## Positive-mode metabolites of Mesotaenium endlicherianum cells before UV-B exposure

Mesotaenium endlicherianum is a unicellular alga related to land plants. It was grown on cellophane over Bold's Basal Medium under a light/dark cycle. These cells come from the control light regime at the start of a UV-B experiment. Freeze-dried cells were extracted in 70% methanol and analysed by reversed-phase LC-QTOF in positive mode, with annotations that are largely putative.

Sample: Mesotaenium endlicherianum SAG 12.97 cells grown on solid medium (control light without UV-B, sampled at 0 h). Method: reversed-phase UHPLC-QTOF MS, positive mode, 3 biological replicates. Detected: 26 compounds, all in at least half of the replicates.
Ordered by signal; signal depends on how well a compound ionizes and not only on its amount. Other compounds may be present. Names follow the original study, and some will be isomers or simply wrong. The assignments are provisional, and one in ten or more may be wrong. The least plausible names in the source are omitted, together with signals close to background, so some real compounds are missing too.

1. Glutamic acid
2. Phenylalanine
3. Valine
4. Glutamine
5. Leucine
6. Choline
7. 5'-Methylthioadenosine
8. Tyrosine
9. Proline
10. Sucrose
11. Arginine
12. Methionine
13. S-Adenosylhomocysteine
14. Threonine
15. Glutathione
16. Adenosine
17. Tryptophan
18. AMP
19. Serine
20. NAD+
21. Glycerophosphocholine
22. Guanosine
23. GMP
24. Cytidine
25. UDP
26. Uracil

Free amino acids dominate the top of the list: glutamic acid, phenylalanine, valine, glutamine and leucine. Ranks follow signal intensity, which depends strongly on how well each compound ionizes, so they are not a direct measure of amount.